## TG 17:0_36:3

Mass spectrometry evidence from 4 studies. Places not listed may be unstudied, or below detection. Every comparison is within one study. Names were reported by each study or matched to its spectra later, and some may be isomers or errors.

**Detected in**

  blood serum (Homo sapiens)  1 study
  blood plasma (Homo sapiens)  1 study
  breast cancer cell lines (Homo sapiens)  1 study
  EO771 cells (Mus musculus)  1 study

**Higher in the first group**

  palmitoleic acid (5 µM, 2 days) vs DMSO, in mouse EO771 breast cancer cells: 1.5x (n=3)